PE P-40:4

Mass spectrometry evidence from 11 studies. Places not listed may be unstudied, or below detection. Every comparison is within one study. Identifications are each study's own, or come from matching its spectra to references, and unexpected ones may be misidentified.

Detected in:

- skeletal muscle (Homo sapiens)	1 study
- heart left ventricle (Homo sapiens)	1 study
- breast milk (Homo sapiens)	1 study
- blood plasma (Homo sapiens)	1 study
- monocyte-derived macrophages (Homo sapiens with Mycobacterium tuberculosis)	1 study
- gastrocnemius muscle (Mus musculus)	1 study
- heart (Mus musculus)	1 study
- brown adipose tissue (Mus musculus)	1 study
- cerebral cortex (Mus musculus)	1 study
- colon contents (Mus musculus)	1 study
- colon contents (Mus musculus with Trichinella spiralis)	1 study

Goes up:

- nicotinamide riboside chow (8 weeks) vs control chow, Taz knockout [heart of mice]: 2-fold (n=6)

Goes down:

- FACS sorting vs directly pelleted [thioglycollate-elicited peritoneal macrophages of 12-week-old C57BL/6 mice]: 1.7-fold (n=5)
- antibody staining plus FACS sorting vs directly pelleted [thioglycollate-elicited peritoneal macrophages of 12-week-old C57BL/6 mice]: 3.2-fold (n=5)